Title: PE 34:2

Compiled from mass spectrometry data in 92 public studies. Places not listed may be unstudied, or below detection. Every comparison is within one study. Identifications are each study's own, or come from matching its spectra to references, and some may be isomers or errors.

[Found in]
* liver (Mus musculus) | 8 studies
* blood plasma (Homo sapiens) | 6 studies
* blood serum (Homo sapiens) | 6 studies
* blood serum (Mus musculus) | 4 studies
* heart (Mus musculus) | 3 studies
* feces (Mus musculus) | 3 studies
* cultured cells (Saccharomyces cerevisiae) | 3 studies
* root (Arabidopsis thaliana) | 2 studies
* milk (Bos taurus) | 2 studies
* blood plasma (Mus musculus) | 2 studies
* cultured cells (Pseudomonas aeruginosa) | 2 studies
* jejunal mucosa (Anas platyrhynchos) | 1 study
* whole body (Anopheles coluzzii with Plasmodium falciparum) | 1 study
* liver (Aquarana catesbeiana) | 1 study
* shoot (Arabidopsis thaliana) | 1 study
* seedling (Arabidopsis thaliana) | 1 study
* wing (Bombyx mori) | 1 study
* rumen fluid (Bos grunniens) | 1 study
* milk (Bos grunniens) | 1 study
* rumen fluid (Bos taurus) | 1 study
* milk (Bubalus bubalis) | 1 study
* young adult (Caenorhabditis elegans) | 1 study
* adult (Caenorhabditis elegans) | 1 study
* copepodite (Calanus helgolandicus with Calanus finmarchicus) | 1 study
* milk (Camelus bactrianus) | 1 study
* blood serum (Canis lupus familiaris) | 1 study
* liver (Canis lupus familiaris) | 1 study
* lung (Canis lupus familiaris) | 1 study
* lung (Canis lupus familiaris with Toxocara canis) | 1 study
* milk (Capra hircus) | 1 study
* head (Drosophila melanogaster) | 1 study
* milk (Equus asinus) | 1 study
* milk (Equus caballus) | 1 study
* fruit (Fragaria x ananassa) | 1 study
* peripheral blood mononuclear cells (Homo sapiens) | 1 study
* iPSC-derived neural cells (Homo sapiens) | 1 study
* MDA-MB-468 cells (Homo sapiens) | 1 study
* skeletal muscle (Homo sapiens) | 1 study
* heart left ventricle (Homo sapiens) | 1 study
* neuroblastoma PDX-derived organoid cells (Homo sapiens) | 1 study
* urine (Homo sapiens) | 1 study
* tear fluid (Homo sapiens) | 1 study
* breast milk (Homo sapiens) | 1 study
* colorectal cancer organoids (Homo sapiens) | 1 study
* milk (Homo sapiens) | 1 study
* esophageal squamous cell carcinoma cells (Homo sapiens) | 1 study
* brain organoids (Homo sapiens) | 1 study
* OVCAR-8 cells (Homo sapiens) | 1 study
* monocyte-derived macrophages (Homo sapiens with Mycobacterium tuberculosis) | 1 study
* root (Medicago sativa) | 1 study
* leaf (Medicago sativa) | 1 study
* gastrocnemius muscle (Mus musculus) | 1 study
* C2C12 cells (Mus musculus) | 1 study
* colon contents (Mus musculus) | 1 study
* colon contents (Mus musculus with Toxoplasma gondii) | 1 study
* brain (Mus musculus) | 1 study
* stomach (Mus musculus) | 1 study
* kidney (Mus musculus) | 1 study
* inner ear (Mus musculus) | 1 study
* brown adipose tissue (Mus musculus) | 1 study
* cerebral cortex (Mus musculus) | 1 study
* alveolar macrophages (Mus musculus) | 1 study
* rumen fluid (Ovis aries) | 1 study
* milk (Ovis aries) | 1 study
* liver (Rattus norvegicus) | 1 study
* colon (Rattus norvegicus) | 1 study
* cultured cells (Schizosaccharomyces pombe) | 1 study
* leaf (Solanum lycopersicum) | 1 study
* fruit pericarp (Solanum lycopersicum) | 1 study
* blood serum (Sus scrofa) | 1 study
* milk (Sus scrofa) | 1 study
* bloodstream form (Trypanosoma brucei) | 1 study
* leaf (Zea mays) | 1 study
* rhizosphere soil (microbial community with Solanum lycopersicum) | 1 study
* rhizosphere soil (microbial community with Solanum lycopersicum with Ralstonia solanacearum) | 1 study
* ocean water column (microbial community) | 1 study

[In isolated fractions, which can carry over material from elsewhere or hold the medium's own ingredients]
* BV-2 cells, culture medium (Mus musculus) | 1 study
* hepatocytes, lipid droplets (Mus musculus) | 1 study

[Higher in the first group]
* acoziborole-resistant vs wild type, both with acoziborole, in cultured bloodstream-form Trypanosoma brucei Lister 427 cells: 2.2x (n=4)
* brown adipocyte-like differentiation (96 h) vs undifferentiated, wild type, in mouse C2C12 cells: 2.5x (n=3)
* nicotinamide riboside chow (8 weeks) vs control chow, wild type, in heart of mice: 2.5x (n=5)
* hepatocyte PGC-1α4 overexpression vs Alb-Cre control, females on MASLD diet, in liver of female mice fed a high-fat, high-fructose, cholesterol-rich diet: 1.5x (n=10)
* tunicamycin (100 ng/ml) vs DMSO, wild type, in roots of 14-day-old Arabidopsis thaliana seedlings grown in vitro: 1.9x (n=6)
* tunicamycin (100 ng/ml) vs DMSO, ire1a ire1b double mutant, in roots of 14-day-old Arabidopsis thaliana seedlings grown in vitro: 2x (n=6)
* tunicamycin (100 ng/ml) vs DMSO, IRE1A-complemented double mutant, in roots of 14-day-old Arabidopsis thaliana seedlings grown in vitro: 1.7x (n=6)
* tunicamycin (100 ng/ml) vs DMSO, ire1a ire1b double mutant, in shoots of 14-day-old Arabidopsis thaliana seedlings grown in vitro: 1.7x (n=6)

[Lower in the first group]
* acoziborole vs untreated, wild-type cells, in cultured bloodstream-form Trypanosoma brucei Lister 427 cells: 2.6x (n=4)
* Scd1 knockout vs wild type, both differentiated for 96 h, in mouse C2C12 cells: 1.5x (n=3)
* outer mitochondrial membrane-targeted CFAse vs empty vector, in Saccharomyces cerevisiae cells: 1.6x (n=3)
* TOFA (8 h) vs DMSO, in SV40 large T-immortalized mouse embryonic fibroblasts: 2.6x (n=3)
* TOFA plus erastin vs erastin alone (8 h), in SV40 large T-immortalized mouse embryonic fibroblasts: 2.6x (n=3)
* high-fat diet vs control diet, in feces of mice: 3.7x (n=3)